2-Hydroxy-3-methylpentanoic acid

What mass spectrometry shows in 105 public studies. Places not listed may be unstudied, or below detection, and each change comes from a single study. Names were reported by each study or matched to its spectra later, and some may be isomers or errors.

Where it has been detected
blood plasma (Homo sapiens) — 16 studies
blood serum (Mus musculus) — 13 studies
blood serum (Homo sapiens) — 9 studies
feces (Mus musculus) — 9 studies
feces (Homo sapiens) — 7 studies
liver (Mus musculus) — 4 studies
colon contents (Mus musculus) — 3 studies
cecal contents (Mus musculus) — 3 studies
blood plasma (Mus musculus) — 2 studies
blood serum (Rattus norvegicus) — 2 studies
blood serum (Sus scrofa) — 2 studies
rumen fluid (Bos grunniens) — 1 study
milk (Bos taurus) — 1 study
rumen fluid (Bos taurus) — 1 study
blood plasma (Canis lupus familiaris) — 1 study
blood plasma (Capra hircus) — 1 study
antler tip mesenchyme (Cervus nippon) — 1 study
intestine (Ctenopharyngodon idella) — 1 study
feces (Felis catus) — 1 study
cecal contents (Gallus gallus) — 1 study
jejunal contents (Gallus gallus) — 1 study
HEK293 cells (Homo sapiens) — 1 study
colostrum (Homo sapiens) — 1 study
dried blood spot (Homo sapiens) — 1 study
breast milk (Homo sapiens) — 1 study
nasal lavage fluid (Homo sapiens) — 1 study
sputum (Homo sapiens) — 1 study
urine (Homo sapiens) — 1 study
patient-derived xenograft tumor (Homo sapiens with Mus musculus) — 1 study
MCF-7 cells (Homo sapiens) — 1 study
MDA-MB-231 cells (Homo sapiens) — 1 study
glioblastoma xenograft (Homo sapiens with Mus musculus) — 1 study
pancreas (Homo sapiens) — 1 study
ISE6 cells (Ixodes scapularis) — 1 study
ISE6 cells (Ixodes scapularis with Anaplasma phagocytophilum) — 1 study
ISE6 cells (Ixodes scapularis with Borrelia burgdorferi) — 1 study
ISE6 cells (Ixodes scapularis with Rickettsia buchneri) — 1 study
seed (Medicago truncatula) — 1 study
gastrocnemius muscle (Mus musculus) — 1 study
colon (Mus musculus) — 1 study
colonic contents (Mus musculus) — 1 study
epididymal white adipose tissue (Mus musculus) — 1 study
skeletal muscle (Mus musculus) — 1 study
visceral white adipose tissue (Mus musculus) — 1 study
embryonic stem cells (Mus musculus) — 1 study
placenta (Mus musculus) — 1 study
fetal serum (Mus musculus) — 1 study
quadriceps muscle (Mus musculus) — 1 study
striatum (Mus musculus) — 1 study
brain (Mus musculus) — 1 study
grain (Oryza sativa) — 1 study
hemolymph (Plagiodera versicolora) — 1 study
cecal content (Rattus norvegicus) — 1 study
cultured cells (Saccharomyces cerevisiae) — 1 study
intestinal contents (Siniperca chuatsi) — 1 study
cultured cells (Staphylococcus aureus) — 1 study
heart (Sus scrofa) — 1 study
feces (Trachemys scripta elegans) — 1 study
plastisphere (microbial community) — 1 study
supragingival dental plaque (microbial community with Homo sapiens) — 1 study

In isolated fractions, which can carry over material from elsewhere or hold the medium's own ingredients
cultured cells, extracellular vesicles (Bacillus subtilis) — 1 study
cultured cells, culture medium (Enterococcus faecalis) — 1 study
cultured cells, culture medium (Gardnerella vaginalis) — 1 study
End1/E6E7 cells, culture medium (Homo sapiens with Gardnerella vaginalis) — 1 study
VK2/E6E7 cells, culture medium (Homo sapiens with Gardnerella vaginalis) — 1 study
Caco-2 cells, culture medium (Homo sapiens) — 1 study
cultured cells, culture medium (Rhizopus microsporus) — 1 study
synthetic bacterial community culture, culture medium (microbial community) — 1 study

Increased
Charles River (hyperparasitemia-susceptible) vs Jackson (resistant) vendor mice, in blood serum of 7-week-old female C57BL/6 mice: 2.2-fold (n=6)
Envigo (hyperparasitemia-susceptible) vs Jackson (resistant) vendor mice, in blood serum of 7-week-old female C57BL/6 mice: 1.6-fold (n=6)
Charles River (hyperparasitemia-susceptible) vs Jackson (resistant) vendor mice, in cecal content of 7-week-old female C57BL/6 mice: 2.3-fold (n=6)
second vs first sampling time point (about 3 weeks later), in flash-frozen stool of human infants admitted to neonatal intensive care: 5.4-fold (n=16)
live G. vaginalis vs untreated, in culture supernatant of human THP-1 monocytic cells: quantified only in THP-1 + G. vaginalis (n=3)

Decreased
transplant recipients at acute GVHD onset vs healthy sibling donors, in human EDTA blood plasma from adults in HLA-identical sibling stem cell transplant pairs: 1.7-fold (n=26)
black rice varieties vs brown rice varieties, in mature unmilled grains of Asian rice (Oryza sativa) varieties: 2.4-fold (n=4)
high-fat high-sucrose diet vs low-fat low-sucrose diet, in liver of C57BL/6 mice: 1.8-fold (n=8)
methylation-defective PKM2 (3RK) vs wild-type PKM2, both re-expressed in PKM2 knockout cells, in human MCF-7 breast cancer cells: 1.5-fold (n=4)